== 5alpha-Androstane-3alpha,17beta-diol disulfate ==

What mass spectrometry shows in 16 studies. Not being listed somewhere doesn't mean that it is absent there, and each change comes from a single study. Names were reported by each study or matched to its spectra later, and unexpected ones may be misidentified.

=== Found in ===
blood plasma (Homo sapiens) [11 studies]
blood serum (Homo sapiens) [3 studies]
meconium (Homo sapiens) [1 study]
feces (Homo sapiens) [1 study]

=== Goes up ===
EDTA blood plasma of adults | transplant recipients without GvHD (day 90) vs healthy sibling donors | 1.9x (n=31)
human EDTA blood plasma from adults in HLA-identical sibling stem cell transplant pairs | transplant recipients without GVHD (day 90) vs healthy sibling donors | 2.5x (n=30)
human blood plasma (EDTA) from a pediatric hospital cohort | male vs female participants, mixed healthy and pediatric disease cohort | 3.2x (n=79)